# Positive-mode lipids in tear fluid of healthy mice

Tears were collected from healthy mice on Schirmer paper strips held in the lower conjunctival sac for five minutes. Lipids were extracted from the strips and analysed by C30 reverse-phase LC-MS/MS in positive ion mode. Positive mode detects choline-containing phospholipids, sphingomyelins, glycerides and acylcarnitines well.

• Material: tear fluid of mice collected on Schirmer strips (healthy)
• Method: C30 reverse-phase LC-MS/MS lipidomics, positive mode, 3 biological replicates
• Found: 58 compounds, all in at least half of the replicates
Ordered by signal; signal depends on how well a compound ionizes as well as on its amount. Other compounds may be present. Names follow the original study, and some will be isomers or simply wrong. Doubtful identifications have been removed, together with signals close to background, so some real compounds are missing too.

• PC 36:2
• PC 34:1
• PC 34:2
• PC 36:4
• CAR 2:0
• PC 38:4
• PC 38:5
• PC 32:1
• SM 42:2;O2
• PC 38:2
• PC 34:0
• LPE 18:0
• DG 16:0_18:2
• PC 38:3
• PE 18:0_20:4
• PC 40:6
• LPC 16:0
• Cholesterol
• LPE 18:1
• CAR 16:0
• SM 40:1;O2
• CAR 18:1
• LPE 20:4
• LPE 22:6
• PC 36:0
• PE 18:0_18:1
• LPE 16:0
• CAR 18:0
• Cer 18:1;O2/24:1
• PS 18:0_22:6
• PE 16:0_20:4
• CAR 18:2
• CAR 4:0
• SM 36:1;O2
• LPC 20:4
• PE 18:1_20:4
• PE 18:1_18:2
• CAR 14:0
• PE 18:0_22:6
• PE 16:0_22:6
• LPC 16:1
• DG 18:2_18:2
• DG 16:0_18:1
• LPE 18:2
• MG 18:1
• DG 18:1_18:1
• LPC 22:6
• MG 20:4
• DG 18:1_18:2
• PE 18:1_22:6
• Cer 18:1;O2/22:0
• LPC 14:0
• DG 18:0_18:2
• DG 16:0_16:1
• Cer 18:1;O2/24:0
• DG 18:0_18:1
• DG 18:1_20:4
• TG 16:0_18:0_18:0

Phosphatidylcholines such as PC 36:2, 34:1 and 34:2 lead the list, followed by acetylcarnitine and other phospholipids. This mix fits membrane-derived lipids from the ocular surface and tear fluid. Wax and cholesteryl esters, the main meibomian lipids, are not prominent here, so the profile is weighted toward polar lipids taken up by the strip.